**Lipids of lung from uninfected Beagle puppies, 24 h after saline dosing (positive-ion LC-MS)**

Lung tissue was taken from the upper left lobe of specific-pathogen-free Beagle puppies, aged six to seven weeks, 24 hours after they were given oral saline. These animals are the uninfected controls for a study of Toxocara canis, a roundworm whose larvae migrate through the liver and lungs of young dogs. Lipids were extracted with dichloromethane and methanol and profiled by reverse-phase liquid chromatography with positive-ion tandem mass spectrometry.

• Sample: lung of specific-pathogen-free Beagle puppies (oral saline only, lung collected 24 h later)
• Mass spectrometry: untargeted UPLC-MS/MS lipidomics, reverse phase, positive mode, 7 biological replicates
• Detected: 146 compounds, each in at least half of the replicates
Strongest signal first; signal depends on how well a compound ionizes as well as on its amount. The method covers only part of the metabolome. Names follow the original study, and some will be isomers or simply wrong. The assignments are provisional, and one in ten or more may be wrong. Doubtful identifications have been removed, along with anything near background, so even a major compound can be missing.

| Rank | Metabolite |
| --- | --- |
| 1 | PC 32:0 |
| 2 | SM 34:1;O2 |
| 3 | PC 34:2 |
| 4 | PC 30:0 |
| 5 | SM 42:2;O2 |
| 6 | PC 34:0 |
| 7 | PC 34:1 |
| 8 | PC 36:2 |
| 9 | PC 36:4 |
| 10 | PC 32:1 |
| 11 | PC 38:4 |
| 12 | PC 36:1 |
| 13 | PC O-32:0 |
| 14 | SM 42:1;O2 |
| 15 | SM 40:1;O2 |
| 16 | SM 34:0;O2 |
| 17 | PC O-34:1 |
| 18 | PC 36:3 |
| 19 | PC 38:6 |
| 20 | PS 36:1 |
| 21 | SM 38:1;O2 |
| 22 | PC O-32:1 |
| 23 | PC 36:5 |
| 24 | PC 40:6 |
| 25 | SM 36:1;O2 |
| 26 | SM 41:1;O2 |
| 27 | PC 38:5 |
| 28 | PC 38:3 |
| 29 | PC O-36:4 |
| 30 | PE 36:1 |
| 31 | PE P-16:0/20:4 |
| 32 | PC 34:3 |
| 33 | PE P-16:0_18:1 |
| 34 | SM 36:0;O2 |
| 35 | PC P-36:4 |
| 36 | PC O-34:2 |
| 37 | PE P-18:0_18:1 |
| 38 | PC 32:2 |
| 39 | PE P-18:0_20:4 |
| 40 | PE 34:1 |
| 41 | SM 40:2;O2 |
| 42 | PC P-34:2 |
| 43 | TG 16:0_18:1_18:1 |
| 44 | SM 34:2;O2 |
| 45 | SM 38:0;O2 |
| 46 | PE 16:0_20:4 |
| 47 | LPS 18:0 |
| 48 | PC P-38:4 |
| 49 | PE 18:0_20:3 |
| 50 | PE P-18:1_20:4 |
| 51 | PE 16:0_22:6 |
| 52 | TG 16:0_18:0_18:1 |
| 53 | Cer 18:1;O2/24:1 |
| 54 | PE 36:3 |
| 55 | SM 41:2;O2 |
| 56 | LPC 20:3 |
| 57 | SM 40:0;O2 |
| 58 | TG 16:0_16:0_18:1 |
| 59 | PE 34:2 |
| 60 | LPC 20:4 |
| 61 | TG 18:1_18:1_18:1 |
| 62 | PC 40:5 |
| 63 | LPC 16:0 |
| 64 | PE P-18:0_20:3 |
| 65 | SM 36:2;O2 |
| 66 | TG 16:0_16:0_18:0 |
| 67 | LPC O-16:0 |
| 68 | TG 16:0_18:1_18:2 |
| 69 | TG 18:1_18:1_18:2 |
| 70 | PC O-38:4 |
| 71 | TG 16:0_16:0_16:0 |
| 72 | LPC 18:2 |
| 73 | PE P-18:0_18:2 |
| 74 | PE 18:0_22:6 |
| 75 | PC P-38:6 |
| 76 | LPC 16:1 |
| 77 | TG 18:1_18:2_18:2 |
| 78 | SM 32:1;O2 |
| 79 | TG 16:1_18:1_18:2 |
| 80 | SM 38:2;O2 |
| 81 | PE P-18:0/22:6 |
| 82 | SM 42:0;O2 |
| 83 | LPC P-16:0 |
| 84 | PE P-18:1_22:4 |
| 85 | TG 18:0_18:0_18:2 |
| 86 | LPC P-18:0 |
| 87 | TG 16:0_16:0_18:2 |
| 88 | LPC 18:1 |
| 89 | TG 16:0_18:0_18:0 |
| 90 | Cer 18:1;O2/16:0 |
| 91 | PE 18:0_22:5 |
| 92 | PE 18:0_20:5 |
| 93 | LPE 20:4 |
| 94 | PG 16:0_16:0 |
| 95 | PS 34:1 |
| 96 | PG 34:1 |
| 97 | PE P-16:0_18:2 |
| 98 | LPC 22:6 |
| 99 | PC P-36:2 |
| 100 | Cer 18:0;O2/16:0 |
| 101 | Cer 18:1;O2/18:0 |
| 102 | Cer 18:1;O2/22:0 |
| 103 | PE P-18:0_16:0 |
| 104 | TG 18:0_18:0_18:1 |
| 105 | PE 32:0 |
| 106 | HexCer 18:1;O2/16:0 |
| 107 | Coenzyme Q10 |
| 108 | TG 16:0_16:0_16:1 |
| 109 | PE P-16:0_16:0 |
| 110 | GM3 34:1;O2 |
| 111 | Cer 18:1;O2/20:0 |
| 112 | TG 14:0_16:0_16:0 |
| 113 | LacCer 18:1;O2/24:1 |
| 114 | GlcCer 18:1;O2/24:0 |
| 115 | Cer 18:0;O2/18:0 |
| 116 | DG 18:0_20:4 |
| 117 | PE P-16:0_20:5 |
| 118 | Hex2Cer 18:1;O2/16:0 |
| 119 | DG 18:0_18:2 |
| 120 | GlcCer 18:1;O2/24:1 |
| 121 | PI 36:2 |
| 122 | LacCer 18:1;O2/24:0 |
| 123 | PI 38:3 |
| 124 | GlcCer 18:1;O2/22:0 |
| 125 | LPI 18:0 |
| 126 | PG 34:2 |
| 127 | SM 32:0;O2 |
| 128 | PE 32:1 |
| 129 | DG 16:0_18:2 |
| 130 | PC P-40:6 |
| 131 | LacCer 18:1;O2/22:0 |
| 132 | PS 34:2 |
| 133 | PE 16:0_20:5 |
| 134 | LPE 22:6 |
| 135 | PI 16:0_20:4 |
| 136 | PI 40:4 |
| 137 | PI 34:1 |
| 138 | LPE 18:2 |
| 139 | PG 36:2 |
| 140 | TG 14:0_16:0_18:2 |
| 141 | PI 38:5 |
| 142 | DG 18:0_18:1 |
| 143 | PG 32:1 |
| 144 | PI 18:0_22:6 |
| 145 | PI 34:2 |
| 146 | TG 14:0_16:0_16:1 |

Saturated PC 32:0, most likely dipalmitoylphosphatidylcholine, the main surface-active lipid of pulmonary surfactant, tops the list. Other phosphatidylcholines and sphingomyelins follow it. Triglycerides and ceramides appear only at low levels.